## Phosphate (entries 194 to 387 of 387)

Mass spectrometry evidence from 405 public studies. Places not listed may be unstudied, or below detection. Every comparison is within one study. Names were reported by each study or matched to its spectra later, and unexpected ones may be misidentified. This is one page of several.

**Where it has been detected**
- seed (Medicago truncatula) [1 study]
- intestinal contents (Micropterus salmoides) [1 study]
- enthesis interstitial fluid (Mus musculus) [1 study]
- sperm (Mus musculus) [1 study]
- hematopoietic stem cells (Mus musculus) [1 study]
- bone marrow-derived dendritic cells (Mus musculus) [1 study]
- heart left ventricle (Mus musculus) [1 study]
- group 2 innate lymphoid cells (Mus musculus) [1 study]
- feces (Mus musculus with Rhizopus microsporus) [1 study]
- Kupffer cells (Mus musculus) [1 study]
- intestinal contents (Mus musculus) [1 study]
- 4T1 tumor (Mus musculus) [1 study]
- colon (Mus musculus) [1 study]
- MSIE cells (Mus musculus) [1 study]
- feces (Mus musculus with Saccharomyces boulardii) [1 study]
- MC3T3-E1 cells (Mus musculus) [1 study]
- lung (Mus musculus) [1 study]
- stomach (Mus musculus) [1 study]
- epididymal white adipose tissue (Mus musculus) [1 study]
- visceral white adipose tissue (Mus musculus) [1 study]
- embryonic stem cells (Mus musculus) [1 study]
- prostate (Mus musculus) [1 study]
- placenta (Mus musculus) [1 study]
- fetal serum (Mus musculus) [1 study]
- Th1 cells (Mus musculus) [1 study]
- cerebral cortex (Mus musculus) [1 study]
- bone marrow-derived macrophages (Mus musculus) [1 study]
- urine (Mus musculus) [1 study]
- striatum (Mus musculus) [1 study]
- RAW264.7 cells (Mus musculus) [1 study]
- spleen (Mus musculus) [1 study]
- spleen (Mus musculus with Vibrio parahaemolyticus) [1 study]
- cultured cells (Mycobacterium tuberculosis) [1 study]
- leaf (Nicotiana tabacum with Enterobacter hormaechei) [1 study]
- leaf (Nicotiana tabacum) [1 study]
- cultured cells (Nostoc sp.) [1 study]
- leaf (Osmanthus fragrans) [1 study]
- rumen fluid (Ovis aries) [1 study]
- longissimus dorsi muscle (Ovis aries) [1 study]
- colonic contents (Ovis aries) [1 study]
- feces (Ovis aries) [1 study]
- rumen contents (Ovis aries) [1 study]
- root (Paeonia lactiflora) [1 study]
- root (Panicum virgatum with Laccaria bicolor) [1 study]
- cultured cells (Pasteurella multocida) [1 study]
- hepatopancreas (Penaeus vannamei) [1 study]
- mycelium (Penicillium italicum) [1 study]
- cultured cells (Phaeodactylum tricornutum) [1 study]
- leaf (Pisum sativum) [1 study]
- phloem (Populus tremula) [1 study]
- cambium (Populus tremula) [1 study]
- expanding xylem (Populus tremula) [1 study]
- mature xylem (Populus tremula) [1 study]
- root (Populus tremula × Populus tremuloides) [1 study]
- root (Populus trichocarpa) [1 study]
- cultured cells (Prochlorococcus marinus) [1 study]
- cultured cells (Proteus mirabilis) [1 study]
- cultured cells (Prymnesium sp.) [1 study]
- cultured cells (Pseudomonas aeruginosa) [1 study]
- cultured cells (Pseudomonas protegens) [1 study]
- thallus (Ramalina farinacea) [1 study]
- feces (Rattus norvegicus) [1 study]
- colon (Rattus norvegicus) [1 study]
- esophagus (Rattus norvegicus) [1 study]
- trigeminal nucleus caudalis (Rattus norvegicus) [1 study]
- INS-1 cells (Rattus norvegicus) [1 study]
- kidney (Rattus norvegicus) [1 study]
- blood plasma (Rattus norvegicus) [1 study]
- feces (Rhinolophus ferrumequinum) [1 study]
- callus (Rhododendron bailiense) [1 study]
- cultured cells (Salmonella enterica) [1 study]
- ovary (Solanum lycopersicum) [1 study]
- whole plant (Spirodela polyrhiza) [1 study]
- cultured cells (Streptococcus pneumoniae) [1 study]
- cultured cells (Streptomyces clavuligerus) [1 study]
- embryo (Strongylocentrotus purpuratus) [1 study]
- feces (Sus scrofa) [1 study]
- blood plasma (Sus scrofa) [1 study]
- biceps femoris muscle (Sus scrofa) [1 study]
- cervix (Sus scrofa) [1 study]
- endometrium (Sus scrofa) [1 study]
- jejunum (Sus scrofa) [1 study]
- liver (Sus scrofa) [1 study]
- heart (Sus scrofa) [1 study]
- cultured cells (Synechococcus sp.) [1 study]
- cultured cells (Thalassiosira sp.) [1 study]
- larva (Thitarodes xiaojinensis) [1 study]
- larva (Thitarodes xiaojinensis with Ophiocordyceps sinensis) [1 study]
- feces (Trachemys scripta elegans) [1 study]
- spike (Triticum aestivum) [1 study]
- grain flour (Triticum aestivum) [1 study]
- anther (Triticum aestivum with Fusarium graminearum) [1 study]
- leaf (Triticum aestivum) [1 study]
- leaf (Vitis vinifera) [1 study]
- agricultural soil (microbial community) [1 study]
- grassland soil (microbial community) [1 study]
- forest soil (microbial community) [1 study]
- rhizosphere soil (microbial community) [1 study]
- fermented vegetable (microbial community with Brassica napus with Allium chrysanthum) [1 study]
- hot spring microbial mat (microbial community) [1 study]
- supragingival dental plaque (microbial community with Homo sapiens) [1 study]
- periphyton (microbial community) [1 study]
- hindgut (microbial community with Bombus terrestris) [1 study]

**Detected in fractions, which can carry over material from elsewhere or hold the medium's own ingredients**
- seedling, exudate (Arabidopsis thaliana) [1 study]
- flower, culture medium (Dendrobium officinale) [1 study]
- cultured cells, cell extract (Escherichia coli) [1 study]
- cultured cells, outer membrane vesicles (Escherichia coli) [1 study]
- culture medium (Escherichia coli) [1 study]
- cell lysate, cell extract (Escherichia coli) [1 study]
- fruit, extracellular vesicles (Hippophae rhamnoides) [1 study]
- PANC-1 cells, culture medium (Homo sapiens) [1 study]
- adipocytes, culture medium (Homo sapiens) [1 study]
- Caco-2 cells, culture medium (Homo sapiens) [1 study]
- leaf, apoplast (Hordeum vulgare) [1 study]
- leaf, apoplast (Hordeum vulgare with Xanthomonas translucens) [1 study]
- cultured cells, outer membrane vesicles (Lactococcus lactis) [1 study]
- leaf surface, surface exudates (Lactuca sativa with Escherichia coli) [1 study]
- root exudate, culture medium (Medicago sativa) [1 study]
- cultured cells, culture medium (Microcystis aeruginosa) [1 study]
- MSIE cells, culture medium (Mus musculus) [1 study]
- adipocytes differentiated from stromal vascular cells, culture medium (Mus musculus) [1 study]
- cultured cells, culture medium (Rhizopus microsporus) [1 study]
- cultured cells, culture medium (Saccharomyces cerevisiae) [1 study]
- cultured cells, culture medium (microbial community) [1 study]

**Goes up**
- blood plasma of adult female C57BL/6 mice; adenine-induced chronic kidney disease (0.2% adenine diet, 6 weeks) vs normal diet: 1.6x (n=6)
- venous blood serum of healthy adult men; after maximal exercise vs at rest, untrained men: 2.9x (n=7)
- venous blood serum of healthy adult men; after maximal exercise vs at rest, endurance athletes: 2.4x (n=11)
- venous blood serum of healthy adult men; after maximal exercise vs at rest, natural bodybuilders: 2.5x (n=9)
- venous blood serum of healthy adult men; after maximal exercise vs at rest, sprinters: 2.7x (n=8)
- blood serum of female Sprague-Dawley rats; Roundup 50 mg/kg/day glyphosate equivalent (90 days) vs untreated: 1.6x (n=10)
- blood serum of adult male C57BL/6J mice; high-fat diet vs standard diet, NQO1 transgenic: 1.7x (n=5)
- bulbils of field-grown Tiegun yam (Dioscorea polystachya); expansion stage (115 days) vs initiation stage (70 days): 1.6x (n=6)
- distal forelimb tissue (1 mm) of juvenile axolotls; 6 days post amputation vs uninjured limb: 1.9x (n=3)
- mature unmilled grains of Asian rice (Oryza sativa) varieties; black rice varieties vs brown rice varieties: 2.1x (n=4)
- leaves of Chimonobambusa quadrangularis seedlings; severe drought vs well-watered, non-inoculated: 2.5x (n=3)
- fully expanded leaves of 2-year-old Agave americana var. marginata plants; night (3 am) vs day (3 pm) harvest: 2.5x (n=3)
- shoots of Lotus burttii B303 plants; gradual NaCl stress up to 150 mM vs control: 1.6x (n=6)
- skin biopsies from the lower leg of older human adults; chronic venous ulcer edge vs unwounded skin: 1.6x (n=9)

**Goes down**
- feces of female C57BL/6J mice; antibiotic treatment vs untreated: 2.8x (n=8)
- distal forelimb tissue (1 mm) of juvenile axolotls; 14 days post amputation (early blastema) vs uninjured limb: 4.6x (n=3)
- distal forelimb tissue (1 mm) of juvenile axolotls; 20 days post amputation (medium blastema) vs uninjured limb: 2.5x (n=3)
- dehusked grain of Hassawi red rice (Oryza sativa); hd4 mutant vs wild type: 1.6x (n=3)
- topsoil (0–10 cm) from field plots of a grassland plant-exclusion experiment; bare (plant exclusion) vs vegetated grassland: 2.7x (n=7)
- leaves of wild soybean (Glycine soja) seedlings; ecotype GS2 vs ecotype GS1, both with normal potassium: 1.9x (n=4)
- Epimedium brevicornu leaf material for solid-state fermentation; after vs before solid-state fermentation with Aspergillus cristatus: 3.5x (n=3)
- rosette leaves of soil-grown Arabidopsis thaliana Col-0 plants; 10 mM NaCl vs no salt: 3.3x (n=6)
- rosette leaves of soil-grown Arabidopsis thaliana Col-0 plants; stepwise salt acclimation to 25 mM NaCl vs no salt: 3.5x (n=6)
- rosette leaves of soil-grown Arabidopsis thaliana Col-0 plants; stepwise salt acclimation to 50 mM NaCl vs no salt: 6x (n=6)
- rosette leaves of soil-grown Arabidopsis thaliana Col-0 plants; stepwise salt acclimation to 75 mM NaCl vs no salt: 5.1x (n=6)
- rosette leaves of soil-grown Arabidopsis thaliana Col-0 plants; 10 mM NaCl vs no added salt: 2.1x (n=5)
- rosette leaves of soil-grown Arabidopsis thaliana Col-0 plants; stepwise NaCl to 25 mM vs no added salt: 3x (n=5)
- rosette leaves of soil-grown Arabidopsis thaliana Col-0 plants; stepwise NaCl to 50 mM vs no added salt: 2.9x (n=5)
- rosette leaves of soil-grown Arabidopsis thaliana Col-0 plants; stepwise NaCl to 75 mM vs no added salt: 5.1x (n=5)
- rosette leaves of soil-grown Arabidopsis thaliana Col-0 plants; 10 mM NaCl vs no added salt: 2.8x (n=6)
- rosette leaves of soil-grown Arabidopsis thaliana Col-0 plants; stepwise acclimation to 25 mM NaCl vs no added salt: 5x (n=6)
- rosette leaves of soil-grown Arabidopsis thaliana Col-0 plants; stepwise acclimation to 50 mM NaCl vs no added salt: 5.9x (n=6)
- rosette leaves of soil-grown Arabidopsis thaliana Col-0 plants; stepwise acclimation to 75 mM NaCl vs no added salt: 8.2x (n=6)
- ovaries of Solanum lycopersicum cv. Micro-Tom plants; pollinated vs unpollinated, 4 days after anthesis, wild type: 2x (n=6)
- ovaries of Solanum lycopersicum cv. Micro-Tom plants; procera mutant vs wild type, unpollinated, 2 days after anthesis: 2.4x (n=6)
- ovaries of Solanum lycopersicum cv. Micro-Tom plants; procera mutant vs wild type, unpollinated, 4 days after anthesis: 2.2x (n=6)
- periphyton biofilm grown on glass slides from river water in microcosms; 10 µg/L diuron (1 h) vs no acute diuron, communities grown with 4 µg/L diuron: 8x (n=6)
- periphyton biofilm grown on glass slides from river water in microcosms; 100 µg/L diuron (1 h) vs no acute diuron, communities grown with 4 µg/L diuron: 9x (n=5)
- promastigotes of Leishmania lainsoni EGFP clone; stationary phase vs exponential phase, promastigotes: 2.5x (n=4)
- promastigotes of Leishmania lainsoni EGFP clone; potassium antimonyl tartrate (48 h) vs untreated exponential phase, promastigotes: 3.7x (n=3)
- roots of soil-grown Arabidopsis thaliana plants; rsl2 rsl4 double mutant vs wild type Col-0: 1.5x (n=3)
- roots of Paeonia lactiflora (white peony) plants; fourth vs first sampling (60 days later), tea intercropping: 2.3x (n=3)
- roots of hydroponically grown peanut (Arachis hypogaea cv. Luhua 14) seedlings; NaCl stress (4 days) vs no salt: 2.5x (n=6)
- roots of hydroponically grown peanut (Arachis hypogaea cv. Luhua 14) seedlings; salt stress then 3-day recovery vs no salt: 2.6x (n=4)
- developing grains of field-grown rice (Oryza sativa); 42 vs 28 days after flowering, cultivar Nipponbare: 3.2x (n=4)
- developing grains of field-grown rice (Oryza sativa); 42 vs 28 days after flowering, cultivar Qingfengai: 5.5x (n=4)
- developing grains of field-grown rice (Oryza sativa); 14 vs 7 days after flowering, cultivar 9311: 1.9x (n=4)
- whole 11-day-old Arabidopsis thaliana seedlings grown on agar plates; ahp2,3,5 triple mutant vs wild type, without NaCl: 2x (n=3)
- whole 11-day-old Arabidopsis thaliana seedlings grown on agar plates; arr1,10,12 triple mutant vs wild type, without NaCl: 2x (n=3)
- shoots of Lotus filicaulis plants; gradual NaCl stress up to 150 mM vs control: 1.7x (n=6)
- shoots of Lotus filicaulis plants; gradual NaCl up to 150 mM vs no added salt: 2x (n=6)
- shoots of Lotus japonicus Gifu B129 plants; gradual NaCl up to 150 mM vs no added salt: 1.7x (n=6)
- shoots of Lotus uliginosus LE G27 plants; gradual NaCl up to 150 mM vs no added salt: 1.7x (n=5)
- shoots of 4-week-old soil-grown Arabidopsis thaliana plants; 6 days of water withholding vs well watered, bri1 bak1 brl1 brl3 quadruple mutant: 2x (n=5)
- shoots of 28-day-old soil-grown Lotus japonicus Gifu plants; stepwise NaCl to 50 mM vs no salt: 2.2x (n=7)
- shoots of 28-day-old soil-grown Lotus japonicus Gifu plants; stepwise NaCl to 100 mM vs no salt: 3.1x (n=7)
- shoots of 28-day-old soil-grown Lotus japonicus Gifu plants; stepwise NaCl to 150 mM vs no salt: 3x (n=7)
- shoots of 28-day-old soil-grown Lotus japonicus Gifu plants; 50 mM NaCl from germination vs no salt: 2.4x (n=7)
- shoots of 28-day-old soil-grown Lotus japonicus Gifu plants; 75 mM NaCl from germination vs no salt: 5.9x (n=6)
- shoots of 28-day-old soil-grown Lotus japonicus Gifu plants; gradual acclimation to 50 mM NaCl vs no salt: 6.1x (n=7)
- shoots of 28-day-old soil-grown Lotus japonicus Gifu plants; gradual acclimation to 100 mM NaCl vs no salt: 3.2x (n=7)
- shoots of 28-day-old soil-grown Lotus japonicus Gifu plants; gradual acclimation to 150 mM NaCl vs no salt: 5.3x (n=7)
- shoots of 28-day-old soil-grown Lotus japonicus Gifu plants; 25 mM NaCl from germination vs no salt: 2.8x (n=6); this study has 2 more such comparisons
- shoots of soil-grown Lotus japonicus Gifu plants at 28 days; 50 mM NaCl from day 8 vs no salt: 3.4x (n=6)
- shoots of soil-grown Lotus japonicus Gifu plants at 28 days; NaCl stepwise to 100 mM vs no salt: 4x (n=6)
- shoots of soil-grown Lotus japonicus Gifu plants at 28 days; NaCl stepwise to 150 mM vs no salt: 4.7x (n=6)
- shoots of soil-grown Lotus japonicus Gifu plants at 28 days; 25 mM NaCl from germination vs no salt: 1.6x (n=5); this study has 2 more such comparisons
- shoots of hydroponically grown peanut (Arachis hypogaea cv. Luhua 14) seedlings; NaCl stress (4 days) vs no salt: 3.2x (n=6)
- shoots of hydroponically grown peanut (Arachis hypogaea cv. Luhua 14) seedlings; salt stress then 3-day recovery vs no salt: 3.2x (n=6)

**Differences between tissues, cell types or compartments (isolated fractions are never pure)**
- Kalanchoe fedtschenkoi; root tip vs mature leaf: 5.3x higher (n=3)